Title: Sterol levels across ten brain regions in young and middle-aged female C57BL/6J mice

Brains from female C57BL/6J mice aged 6 or 68 weeks were divided by hand into ten regions using a standard atlas. The regions were anterior and posterior cortex, cerebellum, cerebral nuclei, hippocampus, interbrain (diencephalon), midbrain, pons, medulla and olfactory bulb. Sterols from each region were saponified, derivatized with picolinic acid and quantified by liquid chromatography with ion mobility mass spectrometry. Brain cholesterol is made locally, because blood cholesterol does not cross the blood-brain barrier.

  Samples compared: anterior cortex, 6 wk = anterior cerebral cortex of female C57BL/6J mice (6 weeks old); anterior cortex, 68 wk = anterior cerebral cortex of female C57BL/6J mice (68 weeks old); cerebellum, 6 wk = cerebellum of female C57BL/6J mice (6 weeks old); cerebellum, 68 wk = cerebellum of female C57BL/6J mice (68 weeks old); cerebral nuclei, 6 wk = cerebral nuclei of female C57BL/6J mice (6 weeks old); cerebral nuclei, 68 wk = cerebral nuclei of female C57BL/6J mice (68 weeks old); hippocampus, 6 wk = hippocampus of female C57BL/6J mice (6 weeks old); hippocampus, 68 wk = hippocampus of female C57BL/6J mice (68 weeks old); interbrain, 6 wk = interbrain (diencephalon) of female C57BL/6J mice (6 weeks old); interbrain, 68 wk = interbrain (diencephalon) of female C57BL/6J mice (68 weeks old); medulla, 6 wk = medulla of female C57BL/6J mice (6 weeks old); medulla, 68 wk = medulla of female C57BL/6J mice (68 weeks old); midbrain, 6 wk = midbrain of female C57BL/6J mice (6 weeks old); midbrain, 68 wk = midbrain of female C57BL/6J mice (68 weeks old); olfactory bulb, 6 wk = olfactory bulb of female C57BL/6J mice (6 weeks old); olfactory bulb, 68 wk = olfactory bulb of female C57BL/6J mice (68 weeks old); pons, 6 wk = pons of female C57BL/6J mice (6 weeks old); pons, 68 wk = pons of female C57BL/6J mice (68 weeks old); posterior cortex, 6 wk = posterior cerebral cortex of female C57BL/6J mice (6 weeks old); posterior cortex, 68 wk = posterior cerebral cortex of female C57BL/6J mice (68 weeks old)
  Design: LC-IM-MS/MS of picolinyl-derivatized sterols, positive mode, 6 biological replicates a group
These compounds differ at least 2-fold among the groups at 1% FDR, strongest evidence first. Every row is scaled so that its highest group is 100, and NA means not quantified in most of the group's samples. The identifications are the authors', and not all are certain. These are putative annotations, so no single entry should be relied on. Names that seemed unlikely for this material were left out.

molecule	anterior cortex, 6 wk	anterior cortex, 68 wk	cerebellum, 6 wk	cerebellum, 68 wk	cerebral nuclei, 6 wk	cerebral nuclei, 68 wk	hippocampus, 6 wk	hippocampus, 68 wk	interbrain, 6 wk	interbrain, 68 wk	medulla, 6 wk	medulla, 68 wk	midbrain, 6 wk	midbrain, 68 wk	olfactory bulb, 6 wk	olfactory bulb, 68 wk	pons, 6 wk	pons, 68 wk	posterior cortex, 6 wk	posterior cortex, 68 wk
4beta-Hydroxycholesterol	58	96	20	24	49	66	36	48	50	33	13	23	11	19	20	22	16	30	53	100
Cholestanol	11	25	24	25	60	79	40	46	57	47	44	61	55	81	44	37	76	100	17	18
Zymosterol	19	18	32	27	70	45	50	42	72	22	59	29	69	56	34	26	100	62	20	14
24,25-Dihydrolanosterol	21	24	49	32	62	37	45	40	100	22	78	26	84	71	56	42	94	62	16	14
Desmosterol	15	24	29	29	74	85	55	45	82	52	51	45	69	63	47	35	100	78	18	17
Lanosterol	13	4	16	3	30	9	36	26	63	32	100	8	37	30	5	5	65	33	12	4
7-Dehydrocholesterol	23	19	34	32	86	65	56	26	79	52	65	31	71	37	41	29	100	42	21	17
5,6alpha-Epoxycholesterol	6	9	13	5	56	14	14	23	22	10	42	100	31	36	64	30	22	53	18	10
Cholesterol	13	24	17	15	25	54	26	23	44	18	100	73	51	63	28	24	55	70	49	18

Lanosterol, the first sterol of the cholesterol pathway, is lower at 68 weeks than at 6 weeks in most regions, with the sharpest drop in the medulla. The precursors desmosterol, zymosterol and 7-dehydrocholesterol are lowest in the anterior and posterior cortex and higher in brainstem and deeper regions. Regions were dissected by hand and differ in how much white matter they contain, and 5,6alpha-epoxycholesterol can partly form by autoxidation.